Title: DG 18:0_22:5

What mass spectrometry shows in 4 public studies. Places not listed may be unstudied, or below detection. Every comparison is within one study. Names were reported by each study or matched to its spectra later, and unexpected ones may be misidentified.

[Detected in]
  786-O xenograft tumor (Homo sapiens with Mus musculus): 1 study
  gingiva (Homo sapiens): 1 study
  kidney (Mus musculus): 1 study
  liver (Mus musculus): 1 study